Title: Environmental chemicals, phytoestrogens and estrogens in spot urine from women in Nigeria

Spot urine was collected from mothers in Nigeria in the morning and evening on two days, in a setting considered to carry high exposure to environmental chemicals. The urine was measured with a targeted panel of xenobiotics, dietary estrogen-like compounds and human estrogens, using reverse-phase and hydrophilic interaction columns whose outputs are combined into a single high-resolution mass spectrometry run. Only compounds on this predefined panel are reported, so the list describes exposure markers rather than the general make-up of urine.

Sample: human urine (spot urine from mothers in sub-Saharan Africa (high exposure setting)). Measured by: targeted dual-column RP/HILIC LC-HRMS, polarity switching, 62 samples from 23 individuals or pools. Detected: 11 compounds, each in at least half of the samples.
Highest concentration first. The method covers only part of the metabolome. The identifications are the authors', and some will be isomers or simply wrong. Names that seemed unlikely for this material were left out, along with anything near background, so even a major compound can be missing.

1. 4-Hydroxybenzoic acid — seen in 61 of 62
2. Enterolactone — seen in 61 of 62
3. Daidzein — seen in 50 of 62
4. Methylparaben — seen in 52 of 62
5. Triclosan — seen in 47 of 62
6. Enterodiol — seen in 43 of 62
7. Bisphenol A — seen in 61 of 62
8. Propylparaben — seen in 52 of 62
9. Estrone — seen in 36 of 62
10. Ethylparaben — seen in 35 of 62
11. Benzophenone-1 — seen in 40 of 62

Several preservatives and personal-care chemicals were quantified, including the methyl, ethyl and propyl parabens, the antimicrobial triclosan and the UV filter benzophenone-1, along with the plastics chemical bisphenol A. Enterolactone and enterodiol are lignan products formed by gut bacteria from plant food, and daidzein is a soy isoflavone, so these reflect diet. 4-Hydroxybenzoic acid can come from paraben breakdown as well as from diet and microbial metabolism, so its level is not a specific marker of paraben exposure. The 62 samples are repeated collections from 23 women, not 62 separate individuals.